Title: Protein abundance in silique valves of Arabidopsis thaliana Col-0 (1 to 554 of 12764)

Valves are the two green walls of the Arabidopsis silique that separate from the fruit when it opens. They were dissected from fully grown green siliques of Col-0 plants grown under continuous light. Proteins were measured by label-free mass spectrometry, with abundance estimated from iBAQ values.

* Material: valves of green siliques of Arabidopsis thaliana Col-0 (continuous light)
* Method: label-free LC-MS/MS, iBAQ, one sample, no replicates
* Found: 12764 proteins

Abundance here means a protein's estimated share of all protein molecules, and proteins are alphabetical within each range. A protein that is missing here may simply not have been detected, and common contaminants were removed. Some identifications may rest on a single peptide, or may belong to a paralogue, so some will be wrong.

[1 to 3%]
Ribulose bisphosphate carboxylase large chain (rbcL); Ribulose bisphosphate carboxylase small subunit 2B, chloroplastic (RBCS-2B).

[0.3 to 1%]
L-ascorbate peroxidase 1, cytosolic (APX1); ATP synthase subunit beta-2, mitochondrial (At5g08690); ATP synthase subunit alpha, chloroplastic (atpA); ATP synthase subunit beta, chloroplastic (atpB); Beta carbonic anhydrase 2, chloroplastic (BCA2); Plastocyanin major isoform, chloroplastic (DRT112); Aminomethyltransferase, mitochondrial (GDCST); Germin-like protein subfamily 3 member 1 (GLP1).
Photosystem I chlorophyll a/b-binding protein 3-1, chloroplastic (LHCA3); LHCB1.1; Chlorophyll a-b binding protein CP26, chloroplastic (LHCB5); Lipoxygenase 2, chloroplastic (LOX2); Nitrilase 1 (NIT1); Nitrilase 2 (NIT2); Phosphoglycerate kinase 1, chloroplastic (PGK1); Photosystem I iron-sulfur center (psaC).
Photosystem II protein D1 (psbA); Photosystem II CP47 reaction center protein (psbB); Photosystem II CP43 reaction center protein (psbC); Photosystem II D2 protein (psbD); Photosystem II reaction center protein H (psbH); Oxygen-evolving enhancer protein 1-1, chloroplastic (PSBO1); Oxygen-evolving enhancer protein 2-1, chloroplastic (PSBP1); Oxygen-evolving enhancer protein 3-1, chloroplastic (PSBQ1).
Ribulose bisphosphate carboxylase/oxygenase activase, chloroplastic (RCA); Protein STRICTOSIDINE SYNTHASE-LIKE 12 (SSL12); Myrosinase 1 (TGG1); Myrosinase 2 (TGG2); Aquaporin TIP1-1 (TIP1-1); Aquaporin TIP1-2 (TIP1-2); Vegetative storage protein 1 (VSP1); Xyloglucan endotransglucosylase/hydrolase protein 24 (XTH24).

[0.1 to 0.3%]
A1; ADP,ATP carrier protein 1, mitochondrial (AAC1); Actin-2 (ACT2); Actin-7 (ACT7); Adenosine kinase 1 (ADK1); Serine--glyoxylate aminotransferase (AGT1); Auxin-induced in root cultures protein 12 (AIR12); Arginase 2, chloroplastic/mitochondrial (ARGAH2).
Histone H4 (At1g07660); GDSL esterase/lipase At1g29670 (At1g29670); Phosphoribulokinase, chloroplastic (At1g32060); Malate dehydrogenase 1, mitochondrial (At1g53240); Isoflavone reductase homolog P3 (At1g75280); EP1-like glycoprotein 2 (At1g78830); ATP synthase subunit alpha, mitochondrial (At2g07698); Adenine nucleotide alpha hydrolases-like superfamily protein (At2g47710).
2S seed storage protein 4 (AT2S4); AT3G44100; Sedoheptulose-1,7-bisphosphatase, chloroplastic (At3g55800); AT3G62290 protein (At3g62290); Bet v I/Major latex protein domain-containing protein (At4g23670); (thale cress) hypothetical protein (At5g02160); ATP synthase subunit b, chloroplastic (atpF); 2-Cys peroxiredoxin BAS1, chloroplastic (BAS1).
Beta carbonic anhydrase 1, chloroplastic (BCA1); Beta-D-xylosidase 1 (BXL1); Catalase-2 (CAT2); Catalase-3 (CAT3); Fructose-1,6-bisphosphatase 1, chloroplastic (CFBP1); Chaperone protein ClpC1, chloroplastic (CLPC1); Superoxide dismutase [Cu-Zn] 1 (CSD1); Superoxide dismutase [Cu-Zn] 2, chloroplastic (CSD2).
Chloroplast stem-loop binding protein of 41 kDa b, chloroplastic (CSP41B); Triosephosphate isomerase, cytosolic (CTIMC); Peptidyl-prolyl cis-trans isomerase CYP18-3 (CYP18-3); Peptidyl-prolyl cis-trans isomerase CYP18-4 (CYP18-4); Peptidyl-prolyl cis-trans isomerase CYP19-1 (CYP19-1); Peptidyl-prolyl cis-trans isomerase CYP20-3, chloroplastic (CYP20-3); Glutathione S-transferase DHAR1, mitochondrial (DHAR1); Dirigent protein 6 (DIR6).
Mitochondrial dicarboxylate/tricarboxylate transporter DTC (DTC); Bifunctional enolase 2/transcriptional activator (ENO2); Protein EXORDIUM-like 4 (EXL4); Fructose-bisphosphate aldolase 2, chloroplastic (FBA2); Formate dehydrogenase, chloroplastic/mitochondrial (FDH1); Leucine-rich repeat protein FLOR 1 (FLR1); ATP-dependent zinc metalloprotease FTSH 2, chloroplastic (FTSH2); Glyceraldehyde-3-phosphate dehydrogenase GAPA1, chloroplastic (GAPA1).
Glyceraldehyde-3-phosphate dehydrogenase GAPB, chloroplastic (GAPB); Glyceraldehyde-3-phosphate dehydrogenase GAPC1, cytosolic (GAPC1); Germin-like protein subfamily 3 member 3 (GER3); Glutamate--glyoxylate aminotransferase 1 (GGAT1); Glycine dehydrogenase (decarboxylating) 1, mitochondrial (GLDP1); Glutamine synthetase cytosolic isozyme 1-2 (GLN1-2); Glutamine synthetase, chloroplastic/mitochondrial (GLN2); Glycolate oxidase 1 (GLO1).
Lactoylglutathione lyase GLX1 (GLX1); Persulfide dioxygenase ETHE1 homolog, mitochondrial (GLY3); Glutaredoxin-C2 (GRXC2); Probable 2-oxoacid dependent dioxygenase (GSL-OH); Glutathione S-transferase F9 (GSTF9); Histone H2B.6 (H2B); Heat shock 70 kDa protein 1 (HSP70-1); IAA-amino acid hydrolase ILR1 (ILR1).
Leucine aminopeptidase 1 (LAP1); Ferredoxin--NADP reductase, leaf isozyme 1, chloroplastic (LFNR1); LHB1B2; Chlorophyll a-b binding protein 6, chloroplastic (LHCA1); Chlorophyll a-b binding protein 3, chloroplastic (LHCB3); Chlorophyll a-b binding protein CP29.2, chloroplastic (LHCB4.2); LHCB6; Elongation factor 2 (LOS1).
Dihydrolipoyl dehydrogenase 1, mitochondrial (LPD1); Leucine-rich repeat extensin-like protein 3 (LRX3); Non-specific lipid-transfer protein 4 (LTP4); Monodehydroascorbate reductase 1, peroxisomal (MDAR1); Malate dehydrogenase 1, cytoplasmic (MDH1); S-adenosylmethionine synthase 3 (METK3); 5-methyltetrahydropteroyltriglutamate--homocysteine methyltransferase 1 (MS1); Superoxide dismutase [Mn] 1, mitochondrial (MSD1).
Thiohydroximate-O-sulfate sulfur/sulfate-lyase (nitrile-forming) NSP5 (NSP5); Flavone 3'-O-methyltransferase 1 (OMT1); Probable plastid-lipid-associated protein 2, chloroplastic (PAP2); Bifunctional purple acid phosphatase 26 (PAP26); Patellin-1 (PATL1); Plasma membrane-associated cation-binding protein 1 (PCAP1); 3-ketoacyl-CoA thiolase 2, peroxisomal (PED1); Peroxidase 34 (PER34).
Cytochrome f (petA); Cytochrome b6 (petB); Cytochrome b6-f complex iron-sulfur subunit, chloroplastic (petC); Phosphoglycerate kinase 3, cytosolic (PGK3); PGLP1A; Aquaporin PIP1-2 (PIP1-2); Aquaporin PIP2-1 (PIP2-1); Aquaporin PIP2-7 (PIP2-7).
PLAT domain-containing protein 1 (PLAT1); Probable pectinesterase/pectinesterase inhibitor 17 (PME17); Profilin-2 (PRF2); Peroxiredoxin-2B (PRXIIB); Peroxiredoxin Q, chloroplastic (PRXQ); Photosystem I P700 chlorophyll a apoprotein A1 (psaA); Photosystem I P700 chlorophyll a apoprotein A2 (psaB); Photosystem I reaction center subunit II-1, chloroplastic (psaD1).
Photosystem I reaction center subunit III, chloroplastic (PSAF); Photosystem I reaction center subunit VI-1, chloroplastic (PSAH1); Photosystem I reaction center subunit XI, chloroplastic (PSAL); Photosystem I reaction center subunit N, chloroplastic (PSAN); Cytochrome b559 subunit beta (psbF); Oxygen-evolving enhancer protein 3-2, chloroplastic (PSBQ2); Photosystem II 22 kDa protein, chloroplastic (PSBS); Probable peroxygenase 3 (PXG3).
GTP-binding nuclear protein Ran-1 (RAN1); Ribulose bisphosphate carboxylase small subunit 1A, chloroplastic (RBCS-1A); Ribulose bisphosphate carboxylase small subunit 1B, chloroplastic (RBCS-1B); Cysteine proteinase RD21A (RD21A); Large ribosomal subunit protein uL18z (RPL5A); Large ribosomal subunit protein uL6z/uL6y (RPL9B); Small ribosomal subunit protein eS17y (RPS17B); Small ribosomal subunit protein uS10z/uS10x (RPS20A).
Small ribosomal subunit protein eS24y (RPS24B); Small ribosomal subunit protein eS4y (RPS4B); Small ribosomal subunit protein eS8z (RPS8A); Ubiquitin-NEDD8-like protein RUB1 (RUB1); Senescence-specific cysteine protease SAG12 (SAG12); Adenosylhomocysteinase 1 (SAHH1); Serine carboxypeptidase-like 34 (SCPL34); Serine hydroxymethyltransferase 1, mitochondrial (SHM1).
Serine hydroxymethyltransferase 4 (SHM4); Triosephosphate isomerase, chloroplastic (TIM); Transketolase-1, chloroplastic (TKL-1); TUBA4; TUBB3; Elongation factor Tu, chloroplastic (TUFA); Mitochondrial outer membrane protein porin 1 (VDAC1); Mitochondrial outer membrane protein porin 2 (VDAC2).
Mitochondrial outer membrane protein porin 3 (VDAC3); V-type proton ATPase catalytic subunit A (VHA-A); V-type proton ATPase subunit B1 (VHA-B1); VHA-c3; V-type proton ATPase subunit E1 (VHA-E1); V-type proton ATPase subunit G1 (VHA-G1); Xyloglucan endotransglucosylase/hydrolase protein 4 (XTH4).

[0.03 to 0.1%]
ADP,ATP carrier protein 2, mitochondrial (AAC2); Oxalate--CoA ligase (AAE3); Aldehyde oxidase 4 (AAO4); Aconitate hydratase 1 (ACO1); Aconitate hydratase 3, mitochondrial (ACO3); Acyl carrier protein 4, chloroplastic (ACP4); Peroxisomal acyl-coenzyme A oxidase 1 (ACX1); Acyl-coenzyme A oxidase 4, peroxisomal (ACX4); Glucose-1-phosphate adenylyltransferase large subunit 1, chloroplastic (ADG2).
Alcohol dehydrogenase class-3 (ADH2); Polygalacturonase ADPG1 (ADPG1); Aspartyl protease AED3 (AED3); Alpha-galactosidase 3 (AGAL3); Non-classical arabinogalactan protein 31 (AGP31); ATPase 1, plasma membrane-type (AHA1); Peroxisomal fatty acid beta-oxidation multifunctional protein AIM1 (AIM1); NADPH-dependent aldo-keto reductase, chloroplastic (AKR4C9); Alanine aminotransferase 1, mitochondrial (ALAAT1).
Delta-1-pyrroline-5-carboxylate dehydrogenase 12A1, mitochondrial (ALDH12A1); Aldehyde dehydrogenase family 2 member B4, mitochondrial (ALDH2B4); Aldehyde dehydrogenase family 7 member B4 (ALDH7B4); Thiol protease aleurain (ALEU); Allene oxide cyclase 4, chloroplastic (AOC4); 2-oxoglutarate-dependent dioxygenase AOP3 (AOP3); NADPH-dependent alkenal/one oxidoreductase, chloroplastic (AOR); Aspartic proteinase A1 (APA1); GDSL esterase/lipase APG (APG).
Adenine phosphoribosyltransferase 3 (APT3); L-ascorbate peroxidase T, chloroplastic (APXT); Large ribosomal subunit protein uL3z (ARP1); Alpha-L-arabinofuranosidase 1 (ASD1); Aspartate aminotransferase, mitochondrial (ASP1); Aspartate aminotransferase 3, chloroplastic (ASP3); Aspartate aminotransferase, chloroplastic (ASP5); Uncharacterized protein (At1g02816); AT1G03220.
AT1G03230; Thioredoxin M1, chloroplastic (At1g03680); At1g04040/F21M11_2 (At1g04040); At1g12570 (At1g12570); Nodulin-related protein 2 (At1g13930); AT1G17100; At1g18720/F6A14_17 (At1g18720); At1g21440 (At1g21440); (thale cress) hypothetical protein (At1g22480).
Probable phosphoglucomutase, cytoplasmic 1 (At1g23190); Elongation factor 1-delta 1 (At1g30230); Leucine-rich repeat (LRR) family protein (At1g33590); Probable histone H2A variant 3 (At1g52740); UPF0603 protein At1g54780, chloroplastic (At1g54780); Phosphoglycerate kinase 2, chloroplastic (At1g56190); Probable elongation factor 1-gamma 2 (At1g57720); Probable lactoylglutathione lyase, chloroplastic (At1g67280); (thale cress) hypothetical protein (At1g72230).
At1g75300 (At1g75300); Pectinesterase, putative (At1g76160); At2g10940/F15K19.1 (At2g10940); Succinate--CoA ligase [ADP-forming] subunit beta, mitochondrial (At2g20420); At2g21530 (At2g21530); (thale cress) hypothetical protein (At2g21620); Probable ATP synthase 24 kDa subunit, mitochondrial (At2g21870); Pathogenesis-related thaumatin superfamily protein (At2g28790); Histone H1.2 (At2g30620).
Probable fructokinase-1 (At2g31390); Berberine bridge enzyme-like 16 (At2g34810); Uncharacterized protein At2g37660, chloroplastic (At2g37660); (thale cress) hypothetical protein (At2g44310); 2S seed storage protein 3 (AT2S3); AT3G07720; Uncharacterized protein At3g08030 (At3g08030); Peroxisomal 2,4-dienoyl-CoA reductase [(3E)-enoyl-CoA-producing] (At3g12800); Thioredoxin M4, chloroplastic (At3g15360).
Pectin lyase-like superfamily protein (At3g16850); AT3g17020/K14A17_14 (At3g17020); Leucine-rich repeat-containing N-terminal plant-type domain-containing protein (At3g20820); Dienelactone hydrolase domain-containing protein (At3g23600); Glutathione reductase, cytosolic (At3g24170); Major latex protein, putative (At3g26450); Major latex protein-like (At3g26460); Uncharacterized protein At3g47070 (At3g47070); Malate dehydrogenase, chloroplastic (At3g47520).
ATP synthase subunit d, mitochondrial (At3g52300); AT3G52500; Plant/protein (At3g61870); Pectinesterase inhibitor domain-containing protein (At3g62820); Thylakoid lumenal 19 kDa protein, chloroplastic (At3g63540); AT4G12290; Alpha/beta-Hydrolases superfamily protein (At4g17470); glucose-6-phosphate 1-epimerase (At4g25900); Alkaline-phosphatase-like family protein (At4g29680).
AT4g30010/F6G3_40 (At4g30010); ATPase b'-subunit (At4g32260); Prolyl carboxypeptidase like protein (At4g36195); 2-Cys peroxiredoxin BAS1-like, chloroplastic (At5g06290); Peptidase A1 domain-containing protein (At5g07030); NADH dehydrogenase [ubiquinone] flavoprotein 1, mitochondrial (At5g08530); Aspartyl protease family protein At5g10770 (At5g10770); Probable alpha-mannosidase At5g13980 (At5g13980); Elongation factor 1-beta 2 (At5g19510).
Beta-D-glucan exohydrolase-like protein (At5g20950); Stress-response A/B barrel domain-containing protein At5g22580 (At5g22580); GDSL esterase/lipase At5g33370 (At5g33370); (thale cress) hypothetical protein (At5g38160); (thale cress) hypothetical protein (At5g38170); AT5G44020; glucose-6-phosphate 1-epimerase (At5g66530); Chaperone protein dnaJ 3 (ATJ3); ATP synthase gamma chain 1, chloroplastic (ATPC1).
ATP synthase subunit delta, chloroplastic (ATPD); ATP synthase epsilon chain, chloroplastic (atpE); ATSEH; Pyrophosphate-energized vacuolar membrane proton pump 1 (AVP1); Beta-amylase 5 (BAM5); Acid beta-fructofuranosidase 4, vacuolar (BFRUCT4); Beta-galactosidase 1 (BGAL1); Beta-galactosidase 4 (BGAL4); Beta-galactosidase 6 (BGAL6).
Beta-glucosidase 44 (BGLU44); Heat shock 70 kDa protein BIP2 (BIP2); Mitochondrial carnitine/acylcarnitine carrier-like protein (BOU); Beta-D-xylosidase 4 (BXL4); Cinnamyl alcohol dehydrogenase 5 (CAD5); Calcium sensing receptor, chloroplastic (CAS); Catalase-1 (CAT1); Cathepsin B-like protease 3 (CATHB3); CBBY-like protein (CBBY).
CBS domain-containing protein CBSX3, mitochondrial (CBSX3); Carotenoid 9,10(9',10')-cleavage dioxygenase 1 (CCD1); Copper transport protein CCH (CCH); Caffeoyl-CoA O-methyltransferase 1 (CCOAOMT1); Cytidine deaminase 1 (CDA1); Cell division control protein 48 homolog A (CDC48A); Chloroplast envelope quinone oxidoreductase homolog (CEQORH); Clathrin heavy chain 2 (CHC2); Cytosolic isocitrate dehydrogenase [NADP] (CICDH).
Chlorophyllase-1 (CLH1); ATP-dependent Clp protease proteolytic subunit 5, chloroplastic (CLPP5); Cytochrome c oxidase subunit 6b-1 (COX6B-1); Calvin cycle protein CP12-1, chloroplastic (CP12-1); 31 kDa ribonucleoprotein, chloroplastic (CP31A); 20 kDa chaperonin, chloroplastic (CPN20); Chaperonin 60 subunit alpha 1, chloroplastic (CPN60A1); Chaperonin 60 subunit beta 1, chloroplastic (CPN60B1); Superoxide dismutase [Cu-Zn] 3 (CSD3).
Chloroplast stem-loop binding protein of 41 kDa a, chloroplastic (CSP41A); Citrate synthase 4, mitochondrial (CSY4); Protein CURVATURE THYLAKOID 1A, chloroplastic (CURT1A); Cyclase-like protein 1 (CYCLASE1); Fructose-1,6-bisphosphatase, cytosolic (CYFBP); Peptidyl-prolyl cis-trans isomerase CYP38, chloroplastic (CYP38); Cytochrome P450 89A9 (CYP89A9); Bifunctional L-3-cyanoalanine synthase/cysteine synthase C1, mitochondrial (CYSC1); Cytochrome B5 isoform D (CYTB5-D).
Cytochrome c-1 (CYTC-1); Protease Do-like 1, chloroplastic (DEGP1); Protein DUF642 L-GALACTONO-1,4-LACTONE-RESPONSIVE GENE 2 (DGR2); Dirigent protein 20 (DIR20); Protein DJ-1 homolog A (DJ1A); 4-alpha-glucanotransferase DPE2 (DPE2); Pyruvate dehydrogenase E1 component subunit alpha-1, mitochondrial (E1 ALPHA); Eukaryotic initiation factor 4A-1 (EIF4A1); Dehydrin ERD14 (ERD14).
Expansin-A1 (EXPA1); Fructose-bisphosphate aldolase 1, chloroplastic (FBA1); Fructose-bisphosphate aldolase 8, cytosolic (FBA8); Peptidyl-prolyl cis-trans isomerase FKBP12 (FKBP12); Peptidyl-prolyl cis-trans isomerase FKBP16-3, chloroplastic (FKBP16-3); Fasciclin-like arabinogalactan protein 11 (FLA11); Fasciclin-like arabinogalactan protein 13 (FLA13); Fasciclin-like arabinogalactan protein 2 (FLA2); Fasciclin-like arabinogalactan protein 7 (FLA7).
Fasciclin-like arabinogalactan protein 8 (FLA8); Bifunctional protein FolD 2 (FOLD2); NAD(P)H dehydrogenase (quinone) FQR1 (FQR1); Superoxide dismutase [Fe] 1, chloroplastic (FSD1); ATP-dependent zinc metalloprotease FTSH 1, chloroplastic (FTSH1); Gamma carbonic anhydrase 2, mitochondrial (GAMMACA2); Glyceraldehyde-3-phosphate dehydrogenase GAPA2, chloroplastic (GAPA2); Glycine cleavage system H protein 3, mitochondrial (GDH3); Glycerophosphodiester phosphodiesterase GDPDL3 (GDPDL3).
Gamma-glutamyl hydrolase 2 (GGH2); Gamma-glutamyl peptidase 1 (GGP1); Glutamine synthetase cytosolic isozyme 1-1 (GLN1-1); Glutamine synthetase cytosolic isozyme 1-3 (GLN1-3); Glycolate oxidase 2 (GLO2); Germin-like protein subfamily 2 member 1 (GLP4); Germin-like protein subfamily 1 member 20 (GLP5A); Ferredoxin-dependent glutamate synthase 1, chloroplastic/mitochondrial (GLU1); Glyoxylate/succinic semialdehyde reductase 1 (GLYR1).
Phospholipid hydroperoxide glutathione peroxidase 1, chloroplastic (GPX1); Probable glutathione peroxidase 2 (GPX2); Probable phospholipid hydroperoxide glutathione peroxidase 6, mitochondrial (GPX6); 14-3-3-like protein GF14 phi (GRF4); Glutathione S-transferase F8, chloroplastic (GSTF8); Glutathione S-transferase U19 (GSTU19); Glutathione S-transferase U20 (GSTU20); 2-hydroxyacyl-CoA lyase (HACL); Photosystem II stability/assembly factor HCF136, chloroplastic (HCF136).
Beta-hexosaminidase 3 (HEXO3); Dehydrin HIRD11 (HIRD11); Glycerate dehydrogenase HPR, peroxisomal (HPR); Heat shock 70 kDa protein 6, chloroplastic (HSP70-6); Heat shock protein 90-2 (HSP90-2); Endoplasmin homolog (HSP90-7); Histone H3.1 (HTR2); Isocitrate dehydrogenase [NAD] regulatory subunit 1, mitochondrial (IDH1); Isocitrate dehydrogenase [NAD] catalytic subunit 5, mitochondrial (IDH5).
3-isopropylmalate dehydratase large subunit, chloroplastic (IIL1); 3-isopropylmalate dehydrogenase 1, chloroplastic (IMDH1); 3-oxoacyl-[acyl-carrier-protein] synthase I, chloroplastic (KAS1); Ferredoxin--NADP reductase, leaf isozyme 2, chloroplastic (LFNR2); Chlorophyll a-b binding protein 4, chloroplastic (LHCA4); Chlorophyll a-b binding protein 2.2, chloroplastic (LHCB2.2); Chlorophyll a-b binding protein CP29.1, chloroplastic (LHCB4.1); Linoleate 9S-lipoxygenase 1 (LOX1); Leucine-rich repeat extensin-like protein 4 (LRX4).
Non-specific lipid-transfer protein 1 (LTP1); Non-specific lipid-transfer protein 3 (LTP3); Non-specific lipid transfer protein GPI-anchored 1 (LTPG1); Non-specific lipid transfer protein GPI-anchored 6 (LTPG6); Protein MET1, chloroplastic (MET1); S-adenosylmethionine synthase 4 (METK4); Peroxisomal fatty acid beta-oxidation multifunctional protein MFP2 (MFP2); MLP-like protein 423 (MLP423); Probable mitochondrial-processing peptidase subunit alpha-1, mitochondrial (MPPalpha1).
Probable mitochondrial-processing peptidase subunit beta, mitochondrial (MPPbeta); Mitochondrial phosphate carrier protein 3, mitochondrial (MPT3); 5-methyltetrahydropteroyltriglutamate--homocysteine methyltransferase 2 (MS2); Methylenetetrahydrofolate reductase (NADH) 1 (MTHFR1); Nucleoside diphosphate kinase 1 (NDK1); Nucleoside diphosphate kinase III, chloroplastic/mitochondrial (NDPK3); CDGSH iron-sulfur domain-containing protein NEET (NEET); Nitrilase 3 (NIT3); Bifunctional nitrilase/nitrile hydratase NIT4 (NIT4).
Nuclear transport factor 2B (NTF2B); Cysteine synthase 1 (OASA1); Cysteine synthase, chloroplastic/chromoplastic (OASB); Co-chaperone protein p23-1 (P23-1); Proteasome subunit alpha type-2-A (PAB1); Pectin acetylesterase 11 (PAE11); Pectin acetylesterase 7 (PAE7); Pectin acetylesterase 8 (PAE8); Probable plastid-lipid-associated protein 1, chloroplastic (PAP1).
Probable plastid-lipid-associated protein 3, chloroplastic (PAP3); Probable plastid-lipid-associated protein 4, chloroplastic (PAP4); Plastid-lipid-associated protein 6, chloroplastic (PAP6); Patellin-3 (PATL3); Defensin-like protein 2 (PDF2.2); Defensin-like protein 1 (PDF2.3); Pyruvate dehydrogenase E1 component subunit beta-1, mitochondrial (PDH2); Protein disulfide isomerase-like 1-1 (PDIL1-1); Peroxidase 12 (PER12).
Peroxidase 53 (PER53); Peroxidase 64 (PER64); Cytochrome b6-f complex subunit 4 (petD); 6-phosphogluconate dehydrogenase, decarboxylating 2 (PGD2); D-3-phosphoglycerate dehydrogenase 1, chloroplastic (PGDH1); Polygalacturonase inhibitor 2 (PGIP2); Probable 2,3-bisphosphoglycerate-independent phosphoglycerate mutase 2 (PGM2); Alpha-glucan phosphorylase 2, cytosolic (PHS2); Aquaporin PIP1-3 (PIP1-3).
Probable aquaporin PIP1-5 (PIP1-5); Probable aquaporin PIP1-4 (PIP1.4); Aquaporin PIP2-2 (PIP2-2); Probable aquaporin PIP2-4 (PIP2-4); Phospholipase D alpha 1 (PLDALPHA1); Malate dehydrogenase 2, peroxisomal (PMDH2); Pectinesterase/pectinesterase inhibitor 3 (PME3); Probable pectinesterase/pectinesterase inhibitor 35 (PME35); Photosynthetic NDH subunit of lumenal location 5, chloroplastic (PNSL5).
Gamma-aminobutyrate transaminase POP2, mitochondrial (POP2); Soluble inorganic pyrophosphatase 6, chloroplastic (PPA6); Phosphoenolpyruvate carboxylase 2 (PPC2); PsbP-like protein 1, chloroplastic (PPL1); Peroxiredoxin-2E, chloroplastic (PRXIIE); Peroxiredoxin-2F, mitochondrial (PRXIIF); Photosystem I reaction center subunit IV A, chloroplastic (PSAE1); Photosystem I reaction center subunit psaK, chloroplastic (PSAK); Phosphoserine aminotransferase 1, chloroplastic (PSAT1).
Photosystem II repair protein PSB27-H1, chloroplastic (PSB27-1); Photosystem II reaction center PSB28 protein, chloroplastic (PSB28); Cytochrome b559 subunit alpha (psbE); Oxygen-evolving enhancer protein 1-2, chloroplastic (PSBO2); Photosystem II 5 kDa protein, chloroplastic (PSBT); Probable peroxygenase 5 (PXG5); Dihydropyrimidine dehydrogenase (NADP(+)), chloroplastic (PYD1); Ras-related protein RABB1c (RABB1C); Small ribosomal subunit protein RACK1z (RACK1A).
Glycine-rich RNA-binding protein 7 (RBG7); Red chlorophyll catabolite reductase, chloroplastic (RCCR); Cysteine protease RD19A (RD19A); Probable cysteine protease RD19C (RD19C); Protein RETICULATA-RELATED 4, chloroplastic (RER4); UDP-arabinopyranose mutase 2 (RGP2); Reactive Intermediate Deaminase A, chloroplastic (RIDA); Ribulose-5-phosphate-3-epimerase, chloroplastic (RPE); Probable ribose-5-phosphate isomerase 3, chloroplastic (RPI3).
Large ribosomal subunit protein uL5y/uL5x/uL5w (RPL11B); Large ribosomal subunit protein eL13z (RPL13B); Large ribosomal subunit protein eL14y (RPL14B); Large ribosomal subunit protein eL15z (RPL15A); Large ribosomal subunit protein uL22y (RPL17B); Large ribosomal subunit protein eL20y (RPL18AB); Large ribosomal subunit protein eL18x (RPL18C); Large ribosomal subunit protein eL21z/eL21y (RPL21A); Large ribosomal subunit protein uL14x/uL14z/uL14y (RPL23A).
Large ribosomal subunit protein uL23y (RPL23AB); Large ribosomal subunit protein uL24z (RPL26A); Large ribosomal subunit protein uL15y (RPL27AB); Large ribosomal subunit protein eL27y (RPL27B); Large ribosomal subunit protein eL28z (RPL28A); Large ribosomal subunit protein eL30x (RPL30C); Large ribosomal subunit protein eL32z (RPL32A); Large ribosomal subunit protein eL38z/eL38y (RPL38A); Large ribosomal subunit protein uL4y (RPL4D).
Large ribosomal subunit protein eL6y (RPL6B); Large ribosomal subunit protein eL8y (RPL7AB); Large ribosomal subunit protein uL30y (RPL7B); Large ribosomal subunit protein uL2z (RPL8A); Large ribosomal subunit protein uL2x (RPL8C); Large ribosomal subunit protein uL10y (RPP0B); Large ribosomal subunit protein P2z (RPP2A); Large ribosomal subunit protein P2x (RPP2C); Large ribosomal subunit protein P3y (RPP3B).
Small ribosomal subunit protein uS17z (RPS11A); Small ribosomal subunit protein uS15y (RPS13B); Small ribosomal subunit protein uS11x (RPS14C); Small ribosomal subunit protein uS8z/uS8w (RPS15AA); Small ribosomal subunit protein uS9z (RPS16A); Small ribosomal subunit protein uS12y (RPS23B); Small ribosomal subunit protein eS24z (RPS24A); Small ribosomal subunit protein eS25y (RPS25B); Small ribosomal subunit protein eS26z (RPS26B).
Ubiquitin-ribosomal protein eS31y fusion protein (RPS27AB); Small ribosomal subunit protein eS27y (RPS27B); Small ribosomal subunit protein uS5x (RPS2C); Small ribosomal subunit protein eS6y (RPS6B); Small ribosomal subunit protein eS7x (RPS7C); Small ribosomal subunit protein uS4z (RPS9B); Small ribosomal subunit protein uS2z (RPSaA); Reticulon-like protein B1 (RTNLB1); Reticulon-like protein B2 (RTNLB2).
Senescence-associated protein 13 (SAG13); S-adenosylmethionine synthase 1 (SAM1); Subtilisin-like protease SBT1.4 (SBT1.4); Subtilisin-like protease SBT1.7 (SBT1.7); Serine carboxypeptidase-like 48 (SCPL48); Sorbitol dehydrogenase (SDH); Succinate dehydrogenase [ubiquinone] flavoprotein subunit 1, mitochondrial (SDH1-1); Succinate dehydrogenase [ubiquinone] iron-sulfur subunit 1, mitochondrial (SDH2-1); Succinate dehydrogenase subunit 6, mitochondrial (SDH6).
Probable sucrose-phosphatase 2 (SPP2); 3-isopropylmalate dehydratase small subunit 3 (SSU3); Rhodanese-like domain-containing protein 4, chloroplastic (STR4); Translationally-controlled tumor protein 1 (TCTP1); Protein THYLAKOID FORMATION 1, chloroplastic (THF1); Formate--tetrahydrofolate ligase (THFS); Protein TIC 55, chloroplastic (TIC55); Temperature-induced lipocalin-1 (TIL); Thylakoid lumenal 17.4 kDa protein, chloroplastic (TL17).
Thylakoid lumenal 29 kDa protein, chloroplastic (TL29); Triose phosphate/phosphate translocator TPT, chloroplastic (TPT); Thioredoxin H3 (TRX3); Thioredoxin M2, chloroplastic (TRXM2); Ubiquitin-conjugating enzyme E2 10 (UBC10); Bifunctional UDP-glucose 4-epimerase and UDP-xylose 4-epimerase 1 (UGE1); UTP--glucose-1-phosphate uridylyltransferase 1 (UGP1); UDP-glycosyltransferase 75B1 (UGT75B1); UDP-glucuronic acid decarboxylase 3 (UXS3).
V-type proton ATPase subunit a3 (VHA-a3); V-type proton ATPase subunit C (VHA-C); Vegetative storage protein 2 (VSP2); 2-methyl-6-phytyl-1,4-hydroquinone methyltransferase, chloroplastic (VTE3); Probable xyloglucan endotransglucosylase/hydrolase protein 7 (XTH7); Alpha-xylosidase 1 (XYL1); Xylose isomerase (XYLA); ATP synthase protein YMF19 (YMF19).

The valves behave as a photosynthetic tissue: Rubisco, photosystem subunits, carbonic anhydrase BCA2 and the photorespiratory aminomethyltransferase GDCST all rank high. Nitrilases NIT1 and NIT2, the myrosinases and chloroplast lipoxygenase LOX2 are also prominent.